# Small molecules in human blood plasma from an osteoarthritis study, negative-mode LC-MS

Venous blood was drawn into EDTA tubes from adults with clinically diagnosed osteoarthritis and from age- and sex-matched healthy volunteers. The plasma was deproteinized with cold methanol and water. It was then analysed by untargeted liquid chromatography–mass spectrometry in negative ionization mode, with compounds annotated by accurate mass and fragmentation spectra. Osteoarthritis is a degenerative joint disease, and the study looked for circulating metabolic signatures linked to glutamine metabolism.

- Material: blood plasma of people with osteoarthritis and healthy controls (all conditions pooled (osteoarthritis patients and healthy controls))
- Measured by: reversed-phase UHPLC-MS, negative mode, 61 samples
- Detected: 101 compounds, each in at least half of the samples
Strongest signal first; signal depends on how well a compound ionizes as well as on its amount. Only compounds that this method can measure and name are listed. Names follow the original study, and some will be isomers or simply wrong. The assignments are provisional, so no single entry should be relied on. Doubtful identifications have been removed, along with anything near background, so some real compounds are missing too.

- LPC 16:0
- Ketoleucine
- LPC 18:1
- Uric acid
- LPC 18:0
- PC 18:0_18:2
- LPE 18:2
- LPE 20:4
- Citric acid
- Indoxyl sulfate
- Arachidonic acid
- PC 16:0_18:1
- LPC 16:1
- PC 18:0_20:4
- 3-Hydroxybutyric acid
- Palmitic acid
- LPC 15:0
- 3-Methyl-2-oxobutanoic acid
- 2-Oxoglutaric acid
- LPE 18:1
- Stearic acid
- Docosahexaenoic acid
- LPC 22:6
- Hippuric acid
- Glycocholic acid
- LPC 20:4
- Deoxycholic acid
- LPE 18:0
- LPC 20:3
- 2-Hydroxyisocaproic acid
- LPC 17:0
- LPC 18:3
- Indolelactic acid
- 4-Hydroxyphenyllactic acid
- Taurochenodeoxycholic acid
- Cholic acid
- Taurine
- LPC 20:5
- Adrenic acid
- LPE 22:6
- Threonic acid
- LPC 22:5
- Cortisol
- gamma-Glu-Leu
- Phenyllactic acid
- Dihomo-gamma-linolenic acid
- Glutamic acid
- FA 22:5
- Docosapentaenoic acid
- 9,10-EpOME
- FA 20:1
- LPE 20:3
- LPI 18:1
- Azelaic acid
- Citrulline
- FA 20:2
- Sebacic acid
- Ornithine
- Malic acid
- Pseudouridine
- Pantothenic acid
- PC O-18:1/18:2
- LPC 22:4
- LPE 16:1
- MG 18:2
- Tetradecanedioic acid
- Arginine
- Aspartic acid
- 9,10-DiHOME
- Cystine
- Suberic acid
- PE O-16:1/22:5
- Capric acid
- Acetylglycine
- LPC 20:0
- Xanthine
- N-Lactoyl-phenylalanine
- LPC 20:2
- 13-HODE
- N-Acetylmethionine
- Glycodeoxycholic acid
- PC 14:0_18:2
- N-Acetyltryptophan
- Mannitol
- PE O-18:0/18:2
- Taurocholic acid
- N-Acetylneuraminic acid
- N-Acetylaspartic acid
- Arachidic acid
- Lysine
- Theophylline
- Tiglylglycine
- LPC 20:1
- N2,N2-Dimethylguanosine
- Indole-3-propionic acid
- Ergothioneine
- N-Acetyltyrosine
- 2-Methylguanosine
- 1-Methyluric acid
- Lauric acid
- PC O-16:1/16:0

Lysophosphatidylcholines such as LPC 16:0, 18:1 and 18:0 lead the list, alongside uric acid, citric acid and ketoleucine, a keto acid derived from leucine. Gut-microbial metabolites (indoxyl sulfate, hippuric acid, indolelactic acid) and several conjugated and unconjugated bile acids also rank fairly high.